# Metabolites in late-gestation mouse placenta (wild-type male conceptuses, wild-type mothers) [1-161 of 806]

Placentas were collected on gestation day 17.5 from C57BL/6J wild-type mothers mated to myostatin-heterozygous sires. One placenta from a wild-type male fetus was taken from each litter so that fetal sex and genotype were held constant. The tissue was profiled by untargeted liquid chromatography–mass spectrometry on a commercial platform. Myostatin (GDF8) is a secreted inhibitor of muscle growth, and these placentas serve as the control group in a study of reduced maternal myostatin.

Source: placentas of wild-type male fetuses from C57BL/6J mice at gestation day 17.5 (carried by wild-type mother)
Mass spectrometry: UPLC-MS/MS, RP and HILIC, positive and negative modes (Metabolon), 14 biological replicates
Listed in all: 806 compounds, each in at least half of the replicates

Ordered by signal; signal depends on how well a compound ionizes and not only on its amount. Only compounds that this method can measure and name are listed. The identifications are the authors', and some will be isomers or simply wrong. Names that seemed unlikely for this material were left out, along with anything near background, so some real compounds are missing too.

1. Betaine
2. Carnitine
3. Palmitic acid
4. Stearic acid
5. CAR 2:0
6. 5-Aminovaleric acid betaine
7. Glutamic acid
8. Creatine
9. Arachidonic acid
10. Leucine
11. Oleic acid or Vaccenic acid
12. Proline
13. Lactic acid
14. Isoleucine
15. Phenylalanine
16. PC 18:0_18:2 (tentative)
17. Lysine
18. PC 18:0_20:4
19. Linoleic acid
20. Arginine
21. Glutamine
22. Valine
23. Choline
24. PC 16:0_20:4
25. Threonine
26. SM 34:1;O2
27. PC 16:0_18:1
28. PC 16:0_18:2
29. Alanine
30. Methionine
31. Malic acid
32. Aspartic acid
33. Docosahexaenoic acid
34. Stachydrine
35. PC 18:0_18:1
36. Thioproline
37. Deoxycarnitine
38. PC 16:0_22:6
39. CAR 16:0
40. PC 18:0_22:6
41. PC 16:0_16:0
42. Homostachydrine (tentative)
43. Glucose
44. Nicotinamide
45. LPC 18:0
46. Glycerophosphocholine
47. Asparagine
48. CAR 4:0;OH
49. Tryptophan
50. Phosphocholine
51. Xanthine
52. CAR 18:0
53. LPC 16:0
54. Serine
55. Tyrosine
56. SM 18:1;O2/24:1 or SM 18:2;O2/24:0 (tentative)
57. CAR 3:0
58. Threonic acid
59. FA 22:4
60. CAR 14:0
61. CAR 4:0
62. Taurine
63. Ergothioneine
64. FA 20:3
65. Cer 18:1;O2/16:0
66. CAR 18:1
67. FA 22:5
68. SM 18:2;O2/16:0 or SM 18:1;O2/16:1 (tentative)
69. Glycine
70. Phosphate
71. Trigonelline
72. PC 16:0_18:0
73. Glyceric acid
74. CAR 20:4
75. SM 42:3;O2 (tentative)
76. PC 16:0_20:3 (tentative) [found in 8 of 14]
77. PE 18:0_20:4
78. ADMA or SDMA
79. Palmitoleic acid
80. 3-Hydroxyisovalerylcarnitine
81. PC 16:0_16:1 (tentative)
82. PC 18:2_20:4 (tentative)
83. HexCer 18:1;O2/16:0
84. DG 18:0_20:4 (tentative)
85. Uracil
86. Guanidoacetic acid
87. CAR 18:2 (tentative)
88. FA 20:2
89. Inosine
90. Citric acid
91. EPA
92. PS 18:0_20:4
93. SM 18:0;O2/16:0 (tentative)
94. trans-4-Hydroxyproline
95. Cer 18:2;O2/16:0 (tentative)
96. PS 18:0_18:2
97. MG 18:2
98. 4-(Methylamino)butanoic acid
99. PC 18:2_18:2
100. Hypoxanthine
101. 1-Methyl-4-imidazoleacetic acid
102. Maltose
103. Erythronic acid (tentative)
104. CAR 14:1 (tentative)
105. Cholesterol
106. N6,N6,N6-Trimethyllysine
107. SM 18:1;O2/22:0 (tentative)
108. 12-HETE
109. LPC 18:1
110. LPC 20:4 (tentative)
111. MG 16:0
112. PE 18:0_18:2 (tentative)
113. CAR 16:1 (tentative)
114. PC P-16:0/16:0 (tentative)
115. Urea
116. PC 18:1_22:6 (tentative)
117. SM 18:1;O2/24:0
118. MG 20:4
119. PC P-16:0/20:4 (tentative)
120. PC 18:1_18:2 (tentative) [found in 8 of 14]
121. N-Acetylaspartic acid
122. LPE 18:0
123. CAR 5:0
124. MG 18:1
125. PE 18:0_22:6 (tentative)
126. PE P-16:0/20:4 (tentative)
127. Citrulline
128. Ornithine
129. LPI 18:0
130. CAR 22:6 (tentative)
131. Creatinine
132. Maltotriose
133. LPC 18:2
134. PS 18:0_18:1
135. CAR 12:0
136. PE P-18:0/20:4 (tentative)
137. alpha-Tocopherol
138. Heptadecanoic acid
139. PC 16:0_18:3 (tentative)
140. PC 16:1_18:2 (tentative)
141. CAR 16:0;OH
142. Methionine sulfoxide
143. myo-Inositol
144. Betaine aldehyde
145. DG 18:0_22:6 (tentative)
146. FA 18:3
147. 4-Guanidinobutanoic acid
148. Myristic acid [found in 8 of 14]
149. Gulonic acid (tentative)
150. N-Glycolylneuraminic acid
151. Cer 42:3;O2 (tentative)
152. CAR 6:0;OH
153. FA 20:1
154. Homoarginine
155. Sphingosine
156. Pipecolic acid
157. PE 16:0_22:6 (tentative)
158. Spermidine
159. Pyroglutamic acid
160. 3-Hydroxy-3-methylglutaric acid
161. LPI 20:4 (tentative)

Betaine ranks first, ahead of free carnitine and acetylcarnitine (CAR 2:0), with long-chain fatty acids and free amino acids close behind. This fits a tissue that handles osmolytes, fatty acid transport and amino acid transfer to the fetus. The placenta holds both maternal and fetal blood, so circulating metabolites contribute to the profile.